# Galactonic acid

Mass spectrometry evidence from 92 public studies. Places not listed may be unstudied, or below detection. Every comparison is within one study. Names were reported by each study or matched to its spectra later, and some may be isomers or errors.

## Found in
blood plasma (Homo sapiens) | 13 studies
blood serum (Homo sapiens) | 6 studies
urine (Homo sapiens) | 6 studies
feces (Homo sapiens) | 6 studies
blood serum (Mus musculus) | 6 studies
liver (Mus musculus) | 5 studies
root (Arabidopsis thaliana) | 2 studies
breast milk (Homo sapiens) | 2 studies
cecal contents (Mus musculus) | 2 studies
gastrocnemius muscle (Mus musculus) | 2 studies
blood plasma (Mus musculus) | 2 studies
quadriceps muscle (Mus musculus) | 2 studies
brain (Mus musculus) | 2 studies
grain (Oryza sativa) | 2 studies
cultured cells (Alexandrium sp.) | 1 study
leaf (Amaranthus caudatus) | 1 study
seed (Amaranthus caudatus) | 1 study
leaf (Amaranthus cruentus) | 1 study
seed (Amaranthus cruentus) | 1 study
leaf (Amaranthus hypochondriacus) | 1 study
seed (Amaranthus hypochondriacus) | 1 study
cultured cells (Amphidinium sp.) | 1 study
shoot (Arabidopsis thaliana) | 1 study
taproot (Beta vulgaris) | 1 study
milk (Bos taurus) | 1 study
cultured cells (Chaetoceros sp.) | 1 study
cultured cells (Ditylum sp.) | 1 study
whole body (Drosophila melanogaster) | 1 study
head (Drosophila melanogaster) | 1 study
cultured cells (Dunaliella sp.) | 1 study
HEK293 cells (Homo sapiens) | 1 study
colostrum (Homo sapiens) | 1 study
colon (Homo sapiens) | 1 study
bronchial epithelial lining fluid (Homo sapiens) | 1 study
Ramos cells (Homo sapiens) | 1 study
PC-3M cells (Homo sapiens) | 1 study
skin (Homo sapiens) | 1 study
patient-derived xenograft tumor (Homo sapiens with Mus musculus) | 1 study
breast tumor (Homo sapiens) | 1 study
meconium (Homo sapiens) | 1 study
MCF-7 cells (Homo sapiens) | 1 study
MDA-MB-231 cells (Homo sapiens) | 1 study
glioblastoma xenograft (Homo sapiens with Mus musculus) | 1 study
pancreas (Homo sapiens) | 1 study
Panc 10.05 cells (Homo sapiens) | 1 study
leaf (Hordeum vulgare) | 1 study
ISE6 cells (Ixodes scapularis) | 1 study
ISE6 cells (Ixodes scapularis with Anaplasma phagocytophilum) | 1 study
ISE6 cells (Ixodes scapularis with Borrelia burgdorferi) | 1 study
ISE6 cells (Ixodes scapularis with Rickettsia buchneri) | 1 study
shoot (Lotus burttii) | 1 study
shoot (Lotus corniculatus) | 1 study
shoot (Lotus creticus) | 1 study
shoot (Lotus filicaulis) | 1 study
shoot (Lotus japonicus) | 1 study
shoot (Lotus tenuis) | 1 study
shoot (Lotus uliginosus) | 1 study
seed (Medicago truncatula) | 1 study
hepatocellular carcinoma (Mus musculus) | 1 study
lung (Mus musculus) | 1 study
lens (Mus musculus) | 1 study
epididymal white adipose tissue (Mus musculus) | 1 study
skeletal muscle (Mus musculus) | 1 study
visceral white adipose tissue (Mus musculus) | 1 study
placenta (Mus musculus) | 1 study
fetal serum (Mus musculus) | 1 study
cerebral cortex (Mus musculus) | 1 study
urine (Mus musculus) | 1 study
striatum (Mus musculus) | 1 study
heart (Mus musculus) | 1 study
feces (Mus musculus) | 1 study
leaf (Nicotiana tabacum) | 1 study
cultured cells (Phaeodactylum tricornutum) | 1 study
phloem (Populus tremula) | 1 study
cambium (Populus tremula) | 1 study
expanding xylem (Populus tremula) | 1 study
mature xylem (Populus tremula) | 1 study
cultured cells (Prymnesium sp.) | 1 study
cecal content (Rattus norvegicus) | 1 study
blood serum (Rattus norvegicus) | 1 study
urine (Rattus norvegicus) | 1 study
ovary (Solanum lycopersicum) | 1 study
whole plant (Spirodela polyrhiza) | 1 study
cultured cells (Staphylococcus aureus) | 1 study
blood serum (Sus scrofa) | 1 study
heart (Sus scrofa) | 1 study
cultured cells (Thalassiosira sp.) | 1 study
leaf (Vitis vinifera) | 1 study
leaf (Withania somnifera) | 1 study
supragingival dental plaque (microbial community with Homo sapiens) | 1 study

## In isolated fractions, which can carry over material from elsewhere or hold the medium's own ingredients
cell suspension culture, soluble fraction (Arabidopsis thaliana) | 1 study
cultured cells, culture medium (Gardnerella vaginalis) | 1 study
Ect1/E6E7 cells, culture medium (Homo sapiens with Gardnerella vaginalis) | 1 study
End1/E6E7 cells, culture medium (Homo sapiens) | 1 study
End1/E6E7 cells, culture medium (Homo sapiens with Gardnerella vaginalis) | 1 study
End1/E6E7 cells, culture medium (Homo sapiens with Lactobacillus crispatus) | 1 study
VK2/E6E7 cells, culture medium (Homo sapiens) | 1 study
VK2/E6E7 cells, culture medium (Homo sapiens with Gardnerella vaginalis) | 1 study
VK2/E6E7 cells, culture medium (Homo sapiens with Lactobacillus crispatus) | 1 study

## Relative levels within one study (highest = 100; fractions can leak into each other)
Populus tremula: expanding xylem 100, mature xylem 85, phloem 61, cambium 32

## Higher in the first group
inflammatory bowel disease vs healthy controls — human feces — 5.7× (n=43)
antibiotic treatment vs untreated — feces of female C57BL/6J mice — 390× (n=8)
postnatal day 3 vs embryonic day 18 — lenses of wild-type C57BL/6J mice — 1.6× (n=4)
intermittent fasting vs control — liver tissue of mice with MAFLD-associated hepatocellular carcinoma — 2.3× (n=5)
methylation-defective PKM2 (3RK) vs wild-type PKM2, both re-expressed in PKM2 knockout cells — human MCF-7 breast cancer cells — 2× (n=4)
yogurt (fermented) vs non-fermented milk — lyophilized dairy products made from cow's milk — 3.6× (n=5)
KMT9α siRNA knockdown vs control siRNA (72 h) — human PC-3M prostate cancer cells — 1.6× (n=6)
gradual NaCl up to 150 mM vs no added salt — shoots of Lotus japonicus MG-20 plants — 1.6× (n=6)
acute wound edge day 7 vs unwounded skin — skin biopsies from the lower leg of older human adults — 2.9× (n=13)
chronic venous ulcer edge vs unwounded skin — skin biopsies from the lower leg of older human adults — 4.6× (n=9)

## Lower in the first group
hd4 mutant vs wild type — dehusked grain of Hassawi red rice (Oryza sativa) — 2.2× (n=3)
multiplex Hd2/Hd4/Hd5/GS3/GN1a/Sd1 mutant vs wild type — dehusked grain of Hassawi red rice (Oryza sativa) — 4× (n=3)
postnatal day 56 vs postnatal day 21, vehicle-treated — liver of C57BL/6 mice — 2.6× (n=6)
cultivar Emerald Tassels vs Coral Fountain — mature grains of Amaranthus caudatus — 1.6× (n=3)
cultivar Hopi Red Dye vs Golden Giant — mature grains of Amaranthus cruentus — 2.5× (n=3)
ultra-processed diet vs unprocessed diet (2 weeks each, crossover) — urine (spot and 24-h) of adults in an inpatient feeding trial — 1.6× (n=20)

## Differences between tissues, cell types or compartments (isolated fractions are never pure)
expanding xylem vs cambium — tangential cryosections of the stem wood-forming zone of mature Populus tremula trees — 3.2× higher (n=5)